## Metabolites in roots of in vitro Populus × canescens microcuttings on control medium

Grey poplar (Populus × canescens) microcuttings were grown for six weeks in vitro on a two-layer agar medium: Murashige and Skoog medium with sucrose, covered by a thin layer of modified Melin–Norkrans medium containing glucose and maltose. These control plants were not inoculated with any fungus, and ammonium nitrate was added to match the nitrogen that lead nitrate supplied to the treated plants. Whole root systems were extracted in methanol, silylated and profiled by GC-MS.

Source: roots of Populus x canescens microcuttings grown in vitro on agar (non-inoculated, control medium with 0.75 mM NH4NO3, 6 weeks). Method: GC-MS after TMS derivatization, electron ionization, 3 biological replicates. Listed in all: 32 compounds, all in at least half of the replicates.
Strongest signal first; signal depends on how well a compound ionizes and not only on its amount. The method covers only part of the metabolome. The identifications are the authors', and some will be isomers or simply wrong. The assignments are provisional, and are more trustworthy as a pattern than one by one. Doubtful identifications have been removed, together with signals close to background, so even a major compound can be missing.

| Rank | Name | Found in |
| --- | --- | --- |
| 1 | Succinic acid | 3/3 |
| 2 | Oxalic acid | 3/3 |
| 3 | Stearic acid | 3/3 |
| 4 | myo-Inositol | 3/3 |
| 5 | Pyroglutamic acid | 3/3 |
| 6 | Glucose | 3/3 |
| 7 | Fructose | 3/3 |
| 8 | Palmitic acid | 3/3 |
| 9 | Glycolic acid | 3/3 |
| 10 | Alanine | 3/3 |
| 11 | Glyceric acid | 3/3 |
| 12 | Serine | 3/3 |
| 13 | Aspartic acid | 3/3 |
| 14 | Pyruvic acid | 3/3 |
| 15 | 4-Hydroxybenzoic acid | 3/3 |
| 16 | Xylose | 3/3 |
| 17 | beta-Sitosterol | 3/3 |
| 18 | Fumaric acid or Maleic acid | 3/3 |
| 19 | Mannitol | 3/3 |
| 20 | Threonine | 3/3 |
| 21 | 2-Oxoglutaric acid | 3/3 |
| 22 | Galactinol | 2/3 |
| 23 | Linolenic acid | 3/3 |
| 24 | Glycerol | 3/3 |
| 25 | Threonic acid | 3/3 |
| 26 | Linoleic acid | 3/3 |
| 27 | Benzoic acid | 3/3 |
| 28 | Gluconic acid | 3/3 |
| 29 | Citric acid | 2/3 |
| 30 | Catechol | 3/3 |
| 31 | Aconitic acid | 3/3 |
| 32 | Phosphoethanolamine | 2/3 |

Small organic acids lead the list, with succinic and oxalic acids foremost, followed by sugars, sugar alcohols, fatty acids and a few amino acids. The growth medium supplies sucrose, glucose, maltose and myo-inositol, so part of the glucose, fructose and myo-inositol signal may come from medium taken up or carried over. Signal strength after silylation differs between compounds, so ranks are only a rough guide to amounts.